## ECI2 overexpression versus vector control in human HCT116 colorectal cancer cells: negative-mode lipidomics

ECI2 (enoyl-CoA delta-isomerase 2) is an auxiliary enzyme of fatty-acid beta-oxidation that lets unsaturated fatty acids be broken down. In this study, ECI2 was overexpressed in HCT116 human colorectal cancer cells and compared with cells carrying a control vector. The study proposes that ECI2 limits ether lipid synthesis by keeping alkylglycerone phosphate synthase (AGPS) out of peroxisomes. Lipids were measured by targeted LC-MS/MS in negative ion mode.

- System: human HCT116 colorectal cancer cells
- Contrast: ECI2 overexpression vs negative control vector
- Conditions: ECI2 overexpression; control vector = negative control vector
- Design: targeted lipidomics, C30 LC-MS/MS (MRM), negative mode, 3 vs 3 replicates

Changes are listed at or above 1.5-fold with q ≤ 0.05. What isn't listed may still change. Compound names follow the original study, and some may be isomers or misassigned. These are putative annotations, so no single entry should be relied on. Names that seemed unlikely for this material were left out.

Of 105 compounds tested, none was higher and 38 lower in “ECI2 overexpression” than in “control vector”.

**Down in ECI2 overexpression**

| molecule | fold change | replicates agreeing |
| --- | --- | --- |
| PE O-18:0_20:4 | 2.9× | 3/3 |
| PC 18:0_20:3 | 2.7× | 3/3 |
| PC 18:0_22:4 | 2.6× | 3/3 |
| PC 18:0_20:4 | 2.5× | 3/3 |
| PA 16:0_16:1 | 2.4× | 3/3 |
| PA 16:0_18:0 | 2.4× | 3/3 |
| PA 16:1_18:1 | 2.2× | 3/3 |
| PE O-16:0_18:1 | 2.2× | 3/3 |
| PC 16:0_18:0 | 2.1× | 3/3 |
| LPG 18:0 | 2.1× | 3/3 |
| PS 18:0_18:2 | 2× | 3/3 |
| PA 16:0_16:0 | 2× | 3/3 |
| PC 18:0_18:1 | 1.9× | 3/3 |
| PS 18:0_20:4 | 1.9× | 3/3 |
| PE O-18:1_22:6 | 1.9× | 3/3 |
| PE O-16:0_20:4 | 1.9× | 3/3 |
| PA 18:0_22:6 | 1.8× | 3/3 |
| PC 16:1_16:1 | 1.8× | 3/3 |
| PE O-18:1_18:1 | 1.8× | 3/3 |
| PA 16:0_18:1 | 1.7× | 3/3 |
| PA 18:1_18:2 | 1.7× | 3/3 |
| PE 18:0_18:1 | 1.7× | 3/3 |
| PC 16:0_16:1 | 1.7× | 3/3 |
| PE 18:0_20:3 | 1.7× | 3/3 |
| PE O-16:1_22:6 | 1.7× | 3/3 |
| PS 16:0_18:0 | 1.6× | 3/3 |
| CerP 18:1;O2/16:0 | 1.6× | 3/3 |
| PS 18:0_20:3 | 1.6× | 3/3 |
| PC 16:0_18:2 | 1.6× | 3/3 |
| PE O-18:1_20:4 | 1.6× | 3/3 |
| PE 16:0_22:6 | 1.6× | 3/3 |
| FA 20:3 | 1.6× | 3/3 |
| LPG 16:0 | 1.6× | 3/3 |
| PE O-18:1_22:5 | 1.6× | 3/3 |
| PC 16:0_20:4 | 1.5× | 3/3 |
| PE 16:0_16:1 | 1.5× | 3/3 |
| PC 18:1_20:4 | 1.5× | 3/3 |
| PE 16:0_18:0 | 1.5× | 3/3 |

All lipids that passed the test were lower with ECI2 overexpression. Ether-linked PE species (PE O-18:0_20:4, PE O-16:0_18:1, several PE O- species with 20:4 or 22:6 chains) recur among the decreases, together with phosphatidic acids and stearoyl-containing PCs. This compares one overexpressing cell population with one vector-control population, so some differences could belong to the particular line.